**Serum metabolites of long-lived, low-yielding dairy cows (Bos taurus), positive-mode LC-MS**

Blood serum was taken from the tail vein before morning feeding in long-lived dairy cows whose milk yield had stayed low. The study compared these cows with long-lived high-yielding herdmates to ask how rumen and hindgut microbes and their metabolites relate to sustained productivity. Metabolites were profiled by untargeted reverse-phase LC-MS in positive ion mode.

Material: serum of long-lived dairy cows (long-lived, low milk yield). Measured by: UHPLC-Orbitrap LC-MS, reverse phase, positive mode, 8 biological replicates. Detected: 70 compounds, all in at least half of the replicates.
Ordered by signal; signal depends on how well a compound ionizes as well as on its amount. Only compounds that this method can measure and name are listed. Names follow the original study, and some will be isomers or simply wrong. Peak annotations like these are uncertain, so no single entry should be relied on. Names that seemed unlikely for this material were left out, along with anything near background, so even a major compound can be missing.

LPC 18:2; LPC 16:0; LPC 18:1; LPC 20:3; LPC 18:0; LPC 20:4; Isoleucine; Tryptophan; LPC 18:3; LPC 16:1; LPC 15:0; LPC 14:0; LPC 17:0; LPC 17:1; LPC 22:5; Proline; Tyrosine; LPC 22:4; Choline; Creatinine.
Kynurenine; Sphinganine; Glycodeoxycholic acid; CAR 2:0; Carnitine; Pipecolic acid; Arginine; Methionine; Pantothenic acid; CAR 16:0; Glutamine; Citrulline; Serotonin; LPE 18:1; Enterolactone; Nicotinamide; CAR 4:0; CAR 3:0; Trimethylamine N-oxide; Glutamic acid.
Uracil; Histidine; Pro-Hyp; Trigonelline; gamma-Glu-Phe; Ile-Ala; gamma-Glu-Tyr; Xanthine; Leu-Pro; LPE 16:0; 1-Methylguanosine; Ornithine; Nicotinic acid; Urocanic acid; Guanine; Asp-Leu; Guanidoacetic acid; Daidzein; 3-Hydroxyanthranilic acid; Palmitoylethanolamide.
Adenine; N1-Acetylspermidine; Ile-Val; Leu-Gly; Biotin; Ala-Leu; Riboflavin; 5-Hydroxyindoleacetic acid; Xanthurenic acid; Gly-Leu.

Lysophosphatidylcholines carry most of the signal, led by LPC 18:2 and LPC 16:0, with free amino acids such as isoleucine, tryptophan, proline and tyrosine next. Short-chain acylcarnitines, creatinine and the microbial or dietary products enterolactone and daidzein are also detected. Untargeted intensities depend on how well each compound ionizes, so ranks between chemical classes are only a rough guide to abundance.